## Metabolites of uninfected Arabidopsis thaliana Col-0 rosette leaves (reverse-phase LC-MS, positive mode)

Rosette leaves of four-week-old wild-type Col-0 Arabidopsis were collected at the start of a Pseudomonas syringae pv. maculicola ES4326 infection time course and frozen immediately. Methanol–water extracts were analysed by untargeted reverse-phase LC-MS in positive ion mode, with compounds named by spectral library matching.

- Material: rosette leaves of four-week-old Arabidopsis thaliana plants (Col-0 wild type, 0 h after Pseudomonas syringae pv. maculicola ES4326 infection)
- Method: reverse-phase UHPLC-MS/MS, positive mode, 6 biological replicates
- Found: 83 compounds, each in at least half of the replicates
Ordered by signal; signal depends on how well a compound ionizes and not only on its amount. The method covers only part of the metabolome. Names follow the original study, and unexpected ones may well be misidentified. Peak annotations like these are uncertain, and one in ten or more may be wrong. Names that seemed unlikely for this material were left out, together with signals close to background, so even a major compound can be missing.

DGDG 16:0_18:3; 12-OPDA; Agmatine; DGDG 16:0_18:2; LPC 18:2; Spermidine; Tryptophan; LPC 18:3; Isoleucine; Iberin; Lys-Leu; Proline; Leu-Ser; Val-Leu; Cytidine; 6-(Methylsulfinyl)hexyl isothiocyanate; Gln-Ile.
Valine; 5'-Methylthioadenosine; Phosphocholine; Ile-Val; Ala-Ile; Ile-Ile; Citrulline; Ile-Glu; Asn-Val; Ile-Leu; Asp-Leu; AMP; Asn-Leu; Ile-Asp; Asp-Phe; Methionine; Ala-Tyr.
S-Adenosylhomocysteine; GMP; Cytosine; Phe-Pro; His-Leu; Ala-Val; Glu-Ile; Arg-Leu; 1-Methyladenosine; Leu-Thr; Leu-Gln; Asn-Phe; Gly-Leu; Ile-Asn; Gln-Phe; Leu-Val; Alanine.
Phe-Val; Homomethionine; Ile-Arg; Gly-Phe; Gln-Val; Leu-Arg; Ile-Thr; Ascorbic acid; Ile-Gln; Kaempferol; Gly-Tyr; Jasmonic acid; Ala-Phe; Leu-Trp; His-Phe; Gln-Glu; Phe-Ala.
Ile-Tyr; Glycerol; Ile-Trp; Lys-Phe; Glutathione disulfide; Leu-Tyr; Pro-Val; CMP; Pyridoxal; N-Malonyltryptophan; 5-Methylthioribose; Deoxyadenosine; FMN; 2-Aminoadipic acid; Ile-Gly.

Chloroplast galactolipids (DGDG 16:0_18:3 and 16:0_18:2), the jasmonate precursor 12-OPDA and the polyamines agmatine and spermidine are among the strongest signals. Iberin and 6-(methylsulfinyl)hexyl isothiocyanate are breakdown products of aliphatic glucosinolates, which myrosinase releases when tissue is disrupted, so some may arise during grinding.